## PI 38:3

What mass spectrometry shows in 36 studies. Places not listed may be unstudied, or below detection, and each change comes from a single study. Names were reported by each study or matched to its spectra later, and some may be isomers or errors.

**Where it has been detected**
- blood plasma (Homo sapiens): 6 studies
- liver (Mus musculus): 4 studies
- heart (Mus musculus): 3 studies
- blood serum (Homo sapiens): 2 studies
- colon contents (Mus musculus): 2 studies
- lung (Canis lupus familiaris): 1 study
- lung (Canis lupus familiaris with Toxocara canis): 1 study
- foreskin fibroblasts (Homo sapiens): 1 study
- MDA-MB-468 cells (Homo sapiens): 1 study
- skeletal muscle (Homo sapiens): 1 study
- iPSC-derived brain organoids (Homo sapiens): 1 study
- neuroblastoma PDX-derived organoid cells (Homo sapiens): 1 study
- breast milk (Homo sapiens): 1 study
- colorectal cancer organoids (Homo sapiens): 1 study
- meningioma (Homo sapiens): 1 study
- brain organoids (Homo sapiens): 1 study
- monocyte-derived macrophages (Homo sapiens with Mycobacterium tuberculosis): 1 study
- gastrocnemius muscle (Mus musculus): 1 study
- C2C12 cells (Mus musculus): 1 study
- hepatocytes (Mus musculus): 1 study
- colon contents (Mus musculus with Toxoplasma gondii): 1 study
- CD8-positive T cells (Mus musculus): 1 study
- brown adipose tissue (Mus musculus): 1 study
- cerebral cortex (Mus musculus): 1 study
- colon contents (Mus musculus with Trichinella spiralis): 1 study
- alveolar macrophages (Mus musculus): 1 study

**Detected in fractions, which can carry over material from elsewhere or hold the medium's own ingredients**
- hepatocytes, lipid droplets (Mus musculus): 1 study
- SK-N-SH cells, virions (Tick-borne encephalitis virus with Homo sapiens): 1 study

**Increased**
- splenic CD8+ T cells from 8-week-old C57BL/6J mice, cultured in vitro; 24 h activation vs naive (0 h): 6-fold (n=3)
- splenic CD8+ T cells from 8-week-old C57BL/6J mice, cultured in vitro; 48 h activation vs naive (0 h): 18-fold (n=3)
- splenic CD8+ T cells from 8-week-old C57BL/6J mice, cultured in vitro; 96 h after activation vs naive (0 h): 18-fold (n=3)
- colonic contents of female C57BL/6J mice; acute Toxoplasma gondii ME49 infection (day 10) vs PBS-gavaged uninfected: 3.7-fold (n=6)

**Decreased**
- liver of mice; female vs male, both XY sex chromosomes: 1.7-fold (n=11)
- liver of mice; female vs male, both XX sex chromosomes: 1.5-fold (n=10)